**Wheat ear metabolites 48 h after deoxynivalenol versus water in cultivar Remus**

Deoxynivalenol is a Fusarium mycotoxin that blocks protein synthesis at the ribosome and helps the fungus spread through wheat ears. Spring wheat cultivar Remus had 1 mg of the toxin or water applied to the florets of ten central spikelets at flowering. The treated spikelets and rachis were collected 48 h later and their polar metabolites profiled by GC-MS.

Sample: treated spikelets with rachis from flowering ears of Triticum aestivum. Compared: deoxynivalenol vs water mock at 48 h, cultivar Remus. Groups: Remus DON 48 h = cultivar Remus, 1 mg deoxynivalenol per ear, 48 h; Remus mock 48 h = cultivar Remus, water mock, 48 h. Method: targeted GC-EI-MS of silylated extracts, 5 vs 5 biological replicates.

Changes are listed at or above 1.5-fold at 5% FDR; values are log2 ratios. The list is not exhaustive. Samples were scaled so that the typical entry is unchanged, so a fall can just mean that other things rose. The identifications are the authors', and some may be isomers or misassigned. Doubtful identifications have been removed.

Of 48 compounds tested, 14 were higher and 2 lower in “Remus DON 48 h” than in “Remus mock 48 h”.

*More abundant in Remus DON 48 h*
{"molecule": "Lysine", "log2_fold_change": "+2.3", "replicates_agreeing": "5/5"}
{"molecule": "Isoleucine", "log2_fold_change": "+2.2", "replicates_agreeing": "5/5"}
{"molecule": "Tyrosine", "log2_fold_change": "+1.9", "replicates_agreeing": "5/5"}
{"molecule": "Putrescine", "log2_fold_change": "+1.6", "replicates_agreeing": "5/5"}
{"molecule": "Phenylalanine", "log2_fold_change": "+1.4", "replicates_agreeing": "5/5"}
{"molecule": "Valine", "log2_fold_change": "+1.4", "replicates_agreeing": "5/5"}
{"molecule": "Proline", "log2_fold_change": "+1.2", "replicates_agreeing": "5/5"}
{"molecule": "Urea", "log2_fold_change": "+1.2", "replicates_agreeing": "5/5"}
{"molecule": "Tryptophan", "log2_fold_change": "+1.1", "replicates_agreeing": "5/5"}
{"molecule": "Methionine", "log2_fold_change": "+1.0", "replicates_agreeing": "5/5"}
{"molecule": "Threonine", "log2_fold_change": "+0.9", "replicates_agreeing": "5/5"}
{"molecule": "Quinic acid", "log2_fold_change": "+0.9", "replicates_agreeing": "5/5"}
{"molecule": "Cysteine", "log2_fold_change": "+0.8", "replicates_agreeing": "5/5"}
{"molecule": "beta-Alanine", "log2_fold_change": "+0.7", "replicates_agreeing": "5/5"}

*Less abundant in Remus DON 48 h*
{"molecule": "Uracil", "log2_fold_change": -1.1, "replicates_agreeing": "4/4"}
{"molecule": "Fructose", "log2_fold_change": -0.7, "replicates_agreeing": "5/5"}

Lysine, isoleucine and tyrosine show the largest rises. Phenylalanine, tryptophan, valine, proline, methionine, threonine and cysteine are also higher, together with putrescine and urea. Uracil and fructose are lower.